Metabolites annotated in rat cecal contents by negative-mode HILIC LC-MS across a stroke and herbal-treatment study

Cecal contents were collected from male Sprague-Dawley rats that were sham-operated, subjected to middle cerebral artery occlusion with reperfusion (a model of ischemic stroke), or given that surgery followed by seven days of oral Xijiao Dihuang Decoction. This decoction is a traditional Chinese formula made from water buffalo horn, Rehmannia root, red peony root and tree peony root bark. Metabolites were extracted in methanol, acetonitrile and water and profiled by hydrophilic-interaction chromatography with negative-ion mass spectrometry. Animals from all groups are pooled, so the page lists the compounds annotated without amounts or group differences.

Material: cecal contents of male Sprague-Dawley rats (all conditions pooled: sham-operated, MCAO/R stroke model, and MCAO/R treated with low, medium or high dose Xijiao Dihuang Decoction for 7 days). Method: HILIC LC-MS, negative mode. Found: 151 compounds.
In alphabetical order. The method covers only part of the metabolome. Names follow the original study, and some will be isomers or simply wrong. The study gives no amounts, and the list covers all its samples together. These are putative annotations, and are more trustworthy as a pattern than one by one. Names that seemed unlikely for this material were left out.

* 1-Methylxanthine
* 12-Ketolithocholic acid
* 2-Aminoadipic acid
* 2-Aminobutyric acid
* 2-Hydroxy-3-methylbutyric acid
* 2-Hydroxybutyric acid
* 2-Hydroxyglutaric acid
* 2-Methylbutyrylglycine
* 2-Oxobutanoic acid
* 3-(3-Hydroxyphenyl)propanoic acid
* 3-Hydroxyisovaleric acid
* 3-Hydroxyphenylacetic acid
* 3-Methyl-2-oxobutanoic acid
* 3-Oxocholic acid
* 4-Acetamidobutanoic acid
* 4-Hydroxybenzaldehyde
* 4-Hydroxybenzoic acid
* 4-Hydroxyproline
* 5-Hydroxyindoleacetic acid
* 7-Ketodeoxycholic acid
* Adenine
* Ala-Ala
* Ala-Gln
* Ala-Ile
* Allantoin
* alpha-Linolenic acid
* Arachidonic acid
* Asp-His
* Azelaic acid
* Benzoic acid
* beta-Alanine
* beta-Muricholic acid
* Butyric acid
* Caproic acid
* Citrulline
* Dehydrolithocholic acid
* Deoxycholic acid
* Desaminotyrosine
* Dihydroferulic acid
* Docosapentaenoic acid
* Equol
* FA 16:1
* FA 20:1
* FA 20:2
* FA 22:4
* FA 22:6
* Ferulic acid
* FMN
* Fumaric acid
* Gln-Leu
* Glu-Ala
* Glu-Glu
* Glu-Leu
* Glucuronic acid
* Glutamine
* Glutaric acid
* Gly-Ala
* Gly-Leu
* Gly-Val
* Glycerophosphoethanolamine
* Glycolic acid
* Heptadecanoic acid
* Heptanoic acid
* His-Glu
* Homovanillic acid
* Hydrocinnamic acid
* Hydroxyisocaproic acid
* Hydroxyphenyllactic acid
* Hypoxanthine
* Ile-Glu
* Indole-3-acetic acid
* Indole-3-propionic acid
* Indoxyl sulfate
* Isobutyric acid
* Isobutyrylglycine
* Ketoleucine
* Kynurenic acid
* Lactic acid
* Leu-Leu
* Leu-Val
* LPE 16:1
* LPG 16:0
* LPG 18:1
* Lys-Glu
* Lys-Val
* Malic acid
* Malonic acid
* Mannitol
* Methionine sulfoxide
* Methylsuccinic acid
* myo-Inositol
* Myristic acid
* N-Acetylasparagine
* N-Acetylaspartic acid
* N-Acetylglutamic acid
* N-Acetylleucine
* N-Acetylmethionine
* N-Acetylneuraminic acid
* N-Acetylphenylalanine
* N-Acetylvaline
* N2-Acetylornithine
* N6-Acetyllysine
* Oleic acid
* Orotic acid
* Palmitic acid
* Pantoic acid
* Pantothenic acid
* PE 16:0_18:2
* Pentadecanoic acid
* Phe-His
* Phosphate
* PI 18:0_20:4
* Picolinic acid
* Pimelic acid
* Propionic acid
* Pseudouridine
* Pyroglutamic acid
* Pyruvic acid
* Quinic acid
* Quinolinic acid
* Raffinose
* Saccharopine
* Sebacic acid
* Ser-Ala
* Ser-Glu
* Soyasaponin I
* Stercobilin
* Suberic acid
* Sucrose
* Syringic acid
* Taurine
* Tauro-beta-muricholic acid
* Thr-Ala
* Thr-Glu
* Thr-Leu
* Thr-Pro
* Thr-Thr
* Thr-Tyr
* Threonic acid
* Thymine
* Tiglylglycine
* Trp-Gln
* Trp-Lys
* Uracil
* Uridine
* Ursodeoxycholic acid
* Val-Glu
* Val-Val
* Valeric acid
* Vanillic acid
* Xanthine

Microbial products are prominent, including short- and branched-chain fatty acids such as butyric, propionic and isobutyric acid, and secondary bile acids such as deoxycholic and 12-ketolithocholic acid. Bacterial aromatic metabolites such as desaminotyrosine, indole-3-propionic acid and 3-(3-hydroxyphenyl)propanoic acid also appear. Equol and soyasaponin I probably come from soy in the chow, equol being a bacterial product of soy isoflavones.